## Human stool metabolites in healthy adults, gallstone patients and post-cholecystectomy diarrhea, negative-mode HILIC

Stool was collected from healthy adults and from gallstone patients before laparoscopic cholecystectomy and again three months afterwards, when these patients had developed diarrhea. Removing the gallbladder means bile flows continuously into the gut instead of being stored, which can send more bile acids to the colon and loosen stool. Metabolites were measured by untargeted LC-MS on a hydrophilic interaction column in negative ion mode.

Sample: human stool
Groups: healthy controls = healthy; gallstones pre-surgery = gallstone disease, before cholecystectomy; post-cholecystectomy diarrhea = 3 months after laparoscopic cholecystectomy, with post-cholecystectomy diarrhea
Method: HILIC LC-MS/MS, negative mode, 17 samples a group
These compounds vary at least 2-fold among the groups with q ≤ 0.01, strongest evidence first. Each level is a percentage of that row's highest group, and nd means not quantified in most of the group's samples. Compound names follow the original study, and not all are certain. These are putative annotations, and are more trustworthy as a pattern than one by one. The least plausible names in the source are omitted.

| molecule | healthy controls | gallstones pre-surgery | post-cholecystectomy diarrhea |
| --- | --- | --- | --- |
| Leu-Val | 100 | 39 | 16 |
| Val-Val | 100 | 40 | 16 |
| Ile-Lys | 100 | 36 | 29 |
| Val-Tyr | 100 | 44 | 21 |
| Ile-Leu | 100 | 46 | 20 |
| Ala-Lys | 100 | 51 | 33 |
| Thr-Leu | 100 | 60 | 24 |
| Uracil | 100 | 64 | 28 |
| Ile-Met | 100 | 54 | 24 |
| Ile-Tyr | 100 | 47 | 27 |
| Leu-Thr | 100 | 49 | 26 |
| Val-Phe | 100 | 43 | 28 |
| Val-Ala | 100 | 73 | 30 |
| Asn-Ile | 100 | 66 | 35 |
| Ser-Leu | 100 | 74 | 33 |
| Ser-Val | 100 | 53 | 32 |
| Arabinose | 100 | 75 | 34 |

Nearly all rows that vary are dipeptides, most containing leucine, isoleucine or valine, and each is highest in healthy controls, intermediate in patients before surgery and lowest after surgery with diarrhea; uracil and arabinose follow the same pattern. The patient groups are the same people sampled twice, whereas the controls are different individuals, and variation within each group is large.